Metabolites in mouse embryonic fibroblasts profiled by GC-MS

Mouse embryonic fibroblasts are the starting cells from which induced renal tubular epithelial cells are made by direct reprogramming. Here untreated fibroblasts grown in high-glucose DMEM with fetal serum were extracted in cold methanol, and their polar metabolites were profiled by untargeted gas chromatography-mass spectrometry. Signals from cell-free plates handled the same way were subtracted.

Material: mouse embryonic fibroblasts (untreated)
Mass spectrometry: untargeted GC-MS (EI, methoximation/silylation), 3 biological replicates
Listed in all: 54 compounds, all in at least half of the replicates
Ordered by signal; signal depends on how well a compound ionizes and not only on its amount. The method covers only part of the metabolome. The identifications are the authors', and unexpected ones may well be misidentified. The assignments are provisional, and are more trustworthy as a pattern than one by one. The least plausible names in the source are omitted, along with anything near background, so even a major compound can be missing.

1. myo-Inositol
2. Glutamic acid
3. Glycine
4. Phosphate
5. Taurine
6. Cholesterol
7. Aspartic acid
8. Threonine
9. Phosphoethanolamine
10. Alanine
11. Glutamine
12. Proline
13. Serine
14. Tyrosine
15. AMP
16. Phenylalanine
17. Malic acid
18. Aminomalonic acid
19. Gluconic acid
20. Pyrophosphate
21. Isoleucine
22. Valine
23. Lysine
24. UMP
25. N-Acetylneuraminic acid
26. Pantothenic acid
27. beta-Alanine
28. Putrescine
29. Threitol
30. Spermidine
31. Cysteine
32. Methionine
33. GABA
34. Creatinine
35. Tryptophan
36. 2-Aminoadipic acid
37. Glutathione
38. Ornithine
39. Fumaric acid
40. trans-4-Hydroxyproline
41. 1-Methylnicotinamide
42. 5'-Methylthioadenosine
43. 3-Phosphoglyceric acid
44. 2-Oxoglutaric acid
45. Adenine
46. Pyridoxine
47. 3-Hydroxybutyric acid
48. Ribose 5-phosphate
49. Galactitol
50. N-Acetylaspartic acid
51. Ketoleucine
52. Palmitoleic acid
53. 5-Hydroxyindoleacetic acid
54. 3-Methyl-2-oxobutanoic acid

myo-Inositol leads the list, followed by glutamate and glycine, with phosphate, taurine, cholesterol, free amino acids and phosphoethanolamine among the next most abundant. Several compounds, such as myo-inositol, pyridoxine and the essential amino acids, are also medium ingredients.